Title: Metabolites detected in unsonicated Rhizopus-fermented soybean tempe (temperature screening control)

Tempe is made by soaking, boiling and dehulling soybeans (Glycine max) and then fermenting them with a Rhizopus mould starter, which binds the beans into a cake and breaks down their proteins and carbohydrates. These control samples were made by the standard process without sonication and served as the reference in a study testing ultrasound treatment of the beans at different temperatures. Freeze-dried tempe was extracted and its polar metabolites were trimethylsilylated and profiled by gas chromatography-mass spectrometry.

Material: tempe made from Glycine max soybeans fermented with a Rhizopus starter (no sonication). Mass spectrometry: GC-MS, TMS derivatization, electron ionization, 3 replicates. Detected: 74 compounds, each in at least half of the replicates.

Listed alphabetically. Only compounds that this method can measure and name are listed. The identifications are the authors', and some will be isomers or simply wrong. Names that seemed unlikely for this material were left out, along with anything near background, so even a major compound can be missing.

2-Aminoadipic acid; 2-Aminobutyric acid; 3-Hydroxy-3-methylglutaric acid; 3-Hydroxybutyric acid; 4-Hydroxybenzoic acid; 4-Hydroxyphenylacetic acid; 5-Aminopentanoic acid; Adenine; Alanine; Asparagine; Aspartic acid; beta-Alanine; Citric acid or Isocitric acid; Daidzein; Erythritol; Ethanolamine.
Fructose 6-phosphate; Fumaric acid; GABA; Genistein; Gentiobiose; Glucaric acid; Gluconic acid; Glucose; Glucuronic acid; Glutamic acid; Glutamine; Glyceric acid; Glycerol; Glycine; Histidine; Hypoxanthine.
Inositol; Isoleucine; Lactic acid; Lauric acid; Leucine; Lysine; Malic acid; Malonic acid; Mannitol; Melibiose; Methionine; Nicotinic acid; Oxaloacetic acid or Pyruvic acid; Palmitic acid; Phenylalanine; Phenyllactic acid.
Phosphate; Phosphoethanolamine; Proline; Pyroglutamic acid; Raffinose; Ribose; Serine; Sorbitol; Succinic acid; Sucrose; Threitol; Threonic acid; Threonine; Thymine; Trehalose; Tryptamine.
Tryptophan; Tyramine; Tyrosine; Uracil; Urea; Uric acid; Valine; Xanthine; Xylitol; Xylonic acid.

The list spans free amino acids, including branched-chain and aromatic ones released by fungal proteolysis, together with soybean sugars such as sucrose and raffinose and the soy isoflavones daidzein and genistein. Biogenic amines such as tryptamine and tyramine and microbial acids such as lactic and phenyllactic acid reflect the fermentation.